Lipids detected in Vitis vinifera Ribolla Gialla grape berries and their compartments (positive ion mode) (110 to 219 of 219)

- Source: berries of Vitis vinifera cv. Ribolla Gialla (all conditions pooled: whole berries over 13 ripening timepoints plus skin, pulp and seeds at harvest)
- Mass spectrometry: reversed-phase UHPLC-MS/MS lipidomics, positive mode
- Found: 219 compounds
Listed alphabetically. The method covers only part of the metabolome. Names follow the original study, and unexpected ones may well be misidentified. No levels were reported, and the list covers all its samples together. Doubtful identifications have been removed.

- PE 18:2_21:0
- PE 18:2_22:0
- PE 18:2_23:0
- PE 18:2_24:0
- PE 18:3_18:3
- PE 18:3_22:0
- PE 32:2
- PG 16:0_16:0
- PG 16:0_18:1
- PG 16:0_18:2
- PG 16:0_18:3
- PI 16:0_18:2
- PI 16:0_18:3
- PI 18:2_18:2
- PI 18:2_18:3
- PS 18:2_21:0
- PS 18:2_22:0
- SHexCE 14:0
- SHexCE 15:0
- SHexCE 16:0
- SHexCE 16:1
- SHexCE 17:0
- SHexCE 18:0
- SHexCE 18:1
- SHexCE 18:2
- SHexCE 18:3
- SHexCE 22:0
- SQDG 16:0_18:1
- SQDG 16:0_18:2
- SQDG 16:0_18:3
- SQDG 18:2_18:2
- SQDG 18:2_18:3
- ST 18:2
- ST 18:3
- TG 16:0_16:0_16:0
- TG 16:0_16:0_18:1
- TG 16:0_18:0_18:1
- TG 16:0_18:0_20:0
- TG 16:0_18:1_18:1
- TG 16:0_18:1_18:2;O
- TG 16:0_18:1_22:0 or TG 18:0_18:1_20:0
- TG 16:0_18:1_23:0
- TG 16:0_18:1_24:0 or TG 18:0_18:1_22:0
- TG 16:0_18:2_18:2
- TG 16:0_18:2_18:2;O
- TG 16:0_18:2_21:0 or TG 18:1_18:1_19:0
- TG 16:1_18:1_18:2;O
- TG 16:1_18:2_18:2;O
- TG 16:1_18:3_18:3
- TG 17:0_18:2_18:2
- TG 18:0_18:1_18:1 or TG 18:0_18:0_18:2
- TG 18:1_18:1_18:1 or TG 18:0_18:1_18:2
- TG 18:1_18:1_18:2
- TG 18:1_18:1_18:2;O
- TG 18:1_18:1_20:0
- TG 18:1_18:1_22:0
- TG 18:1_18:1_23:0
- TG 18:1_18:1_24:0
- TG 18:1_18:1_25:0
- TG 18:1_18:1_26:0 or TG 18:0_18:2_26:0
- TG 18:1_18:2_18:2
- TG 18:1_18:2_18:3
- TG 18:1_18:2_20:0 or TG 18:0_18:3_20:0
- TG 18:1_18:2_21:0
- TG 18:1_18:2_22:0 or TG 18:0_18:3_22:0
- TG 18:1_18:2_23:0
- TG 18:1_18:2_24:0
- TG 18:2_18:2_18:2;O
- TG 18:2_18:2_18:3
- TG 18:2_18:2_18:3;O
- TG 18:2_18:2_19:0
- TG 18:2_18:2_20:0
- TG 18:2_18:2_21:0
- TG 18:2_18:2_22:0 or TG 18:1_18:3_22:0
- TG 18:2_18:2_23:0
- TG 18:2_18:2_24:0 or TG 18:1_18:3_24:0
- TG 18:2_18:2_25:0
- TG 18:2_18:2_26:0
- TG 18:2_18:3_18:3
- TG 18:2_18:3_20:0
- TG 18:2_18:3_22:0
- TG 18:2_18:3_24:0
- TG 18:3_18:3_18:3
- TG 18:3_18:3_20:0
- TG 18:3_18:3_22:0
- TG 18:3_18:3_24:0
- TG 46:1
- TG 46:2
- TG 46:3
- TG 48:1
- TG 48:2
- TG 48:3
- TG 48:3;O
- TG 49:2
- TG 50:2
- TG 50:3
- TG 50:4
- TG 50:5
- TG 50:6
- TG 51:2
- TG 51:3
- TG 52:0
- TG 52:3
- TG 52:5
- TG 52:6
- TG 53:2
- TG 53:3
- TG 54:1
- TG 55:4
- TG 57:2